# TG 51:3

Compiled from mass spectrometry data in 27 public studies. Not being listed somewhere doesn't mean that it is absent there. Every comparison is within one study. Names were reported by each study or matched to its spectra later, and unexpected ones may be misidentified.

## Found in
blood plasma (Homo sapiens) | 7 studies
blood serum (Homo sapiens) | 4 studies
whole body (Anopheles coluzzii with Plasmodium falciparum) | 1 study
young adult (Caenorhabditis elegans) | 1 study
adult (Caenorhabditis elegans) | 1 study
peripheral blood mononuclear cells (Homo sapiens) | 1 study
blood (Homo sapiens) | 1 study
skeletal muscle (Homo sapiens) | 1 study
heart left ventricle (Homo sapiens) | 1 study
breast cancer cell lines (Homo sapiens) | 1 study
urine (Homo sapiens) | 1 study
breast milk (Homo sapiens) | 1 study
esophageal squamous cell carcinoma cells (Homo sapiens) | 1 study
OVCAR-8 cells (Homo sapiens) | 1 study
monocyte-derived macrophages (Homo sapiens with Mycobacterium tuberculosis) | 1 study
gastrocnemius muscle (Mus musculus) | 1 study
liver (Mus musculus) | 1 study
blood plasma (Mus musculus) | 1 study
berry (Vitis vinifera) | 1 study

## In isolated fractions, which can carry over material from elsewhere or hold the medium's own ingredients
blood plasma, very-low-density lipoproteins (Homo sapiens) | 1 study

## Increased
blood plasma of healthy adult volunteers; 4 h after high-carbohydrate breakfast vs fasted baseline: 2× (n=10)
liver of female mice fed a high-fat, high-fructose, cholesterol-rich diet; hepatocyte PGC-1α4 overexpression vs Alb-Cre control, females on MASLD diet: 2.4× (n=10)